Lipids, bile acids and aromatic metabolites in feces of female mice given a PBS tail-vein injection

Feces were collected from female mice over the days after a PBS tail-vein injection. They serve as controls in a study of the oncolytic virus VSVΔ51 and the gut microbiota. Less polar metabolites, including fatty acids, bile acids and aromatic compounds, were measured by targeted reverse-phase LC-MS/MS. Mice make muricholic acids, bile acids that are largely absent in humans, and gut bacteria modify host bile acids.

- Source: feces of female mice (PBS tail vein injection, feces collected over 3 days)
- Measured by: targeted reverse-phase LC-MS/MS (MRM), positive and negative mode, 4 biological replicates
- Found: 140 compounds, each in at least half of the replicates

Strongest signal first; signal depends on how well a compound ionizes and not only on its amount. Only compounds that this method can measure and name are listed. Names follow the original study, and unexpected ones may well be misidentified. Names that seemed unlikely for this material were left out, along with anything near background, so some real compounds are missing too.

- Cholesterol sulfate
- Palmitic acid
- Taurocholic acid
- FA 22:5
- Palmitoylethanolamide
- Conjugated linoleic acid
- Linoelaidic acid
- 3-Methyl-2-oxobutanoic acid
- Linoleic acid
- omega-Muricholic acid
- 3-Methyl-2-oxovaleric acid
- Benzoic acid
- Hippuric acid
- Oleic acid
- Ketoleucine
- Docosahexaenoic acid
- Mandelic acid
- beta-Muricholic acid
- Myristic acid
- FA 22:4
- Undecanoic acid [seen in 3 of 4]
- Arachidonic acid
- Chenodeoxycholic acid
- 7-Ketolithocholic acid
- EPA
- Phenylacetylglycine
- 2-Hydroxy-2-methylbutyric acid
- Tauro-alpha-muricholic acid
- Palmitelaidic acid
- 2-Hydroxy-3-methylbutyric acid
- Arachidic acid
- alpha-Linolenic acid
- Tauro-beta-muricholic acid
- Hyocholic acid
- Deoxycholic acid
- Phenylpyruvic acid
- Dihomo-gamma-linolenic acid
- Indole-3-carboxylic acid
- Desaminotyrosine
- MG 18:1
- 5'-Methylthioadenosine
- Palmitoleic acid
- 4-Hydroxyphenylacetic acid
- Sebacic acid
- Isolithocholic acid
- Azelaic acid
- Ferulic acid
- Indolelactic acid
- FA 17:1
- Pentadecanoic acid
- Pyrrole-2-carboxylic acid [seen in 3 of 4]
- gamma-Glu-Phe
- FA 20:3
- 3-Methyladipic acid
- Hyodeoxycholic acid [seen in 2 of 4]
- Phenol
- 12-Hydroxystearic acid
- Phenyllactic acid [seen in 3 of 4]
- Lumichrome
- Lithocholic acid
- Hydrocinnamic acid
- Ursodeoxycholic acid [seen in 2 of 4]
- Xanthurenic acid
- Indole-3-acetic acid
- 4-Hydroxyphenylpyruvic acid
- 7-Dehydrocholic acid
- beta-Hyodeoxycholic acid [seen in 2 of 4]
- Equol
- Indole
- Stearic acid
- Adipic acid
- Taurohyodeoxycholic acid
- Heptadecanoic acid
- Suberic acid
- Hydroxyphenyllactic acid
- Benzamide
- CAR 18:0
- Cholic acid
- 4-Hydroxybenzoic acid
- Vanillic acid
- 2-Hydroxyphenylacetic acid
- Indole-3-carboxaldehyde
- Kynurenic acid
- N-Formylmethionine
- CAR 14:0
- 4-Hydroxybenzaldehyde
- FA 20:1
- 3-Hydroxyphenylacetic acid
- Biotin
- N-Acetylmethionine
- Quinaldic acid
- Tryptamine
- Serotonin
- Taurochenodeoxycholic acid
- 3-Methoxytyramine
- 3-Hydroxyanthranilic acid
- Taurodeoxycholic acid
- Homovanillic acid
- Erucic acid
- Sphinganine
- 4-Hydroxycinnamic acid
- CAR 18:1
- N-Acetylleucine
- Oleoyl ethanolamide [seen in 3 of 4]
- Protocatechuic acid [seen in 2 of 4]
- Gallic acid
- Leu-Phe
- 3-(3-Hydroxyphenyl)-3-hydroxypropanoic acid
- CAR 18:2
- FA 15:1 [seen in 3 of 4]
- Gly-Phe
- Phenethylamine
- Theophylline
- Indole-3-propionic acid [seen in 2 of 4]
- Myristoleic acid [seen in 2 of 4]
- Dopamine
- Asp-Phe
- N-Acetylphenylalanine
- Glu-Trp
- Indole-3-acetamide
- Glycocholic acid
- Leu-Ala
- Glycochenodeoxycholic acid
- Glycodeoxycholic acid
- Indoleacrylic acid
- Lauric acid [seen in 3 of 4]
- 3-(2-Hydroxyphenyl)propanoic acid
- Dethiobiotin
- Melatonin
- Phe-Ala
- Linoleoyl ethanolamide
- N-Acetylserotonin
- Biliverdin [seen in 2 of 4]
- 5,6-Dimethylbenzimidazole [seen in 2 of 4]
- CAR 10:0
- CAR 4:0
- CAR 16:0
- CAR 8:0
- CAR 12:0
- CAR 5:0 [seen in 2 of 4]

Cholesterol sulfate, long-chain fatty acids and taurocholic acid are the most prominent compounds. Muricholic acids, which are characteristic of rodents, also rank high. Microbial or host–microbial aromatic products such as hippuric acid, phenylacetylglycine, benzoic acid and the soy isoflavone metabolite equol reflect the gut bacteria and the plant-based diet.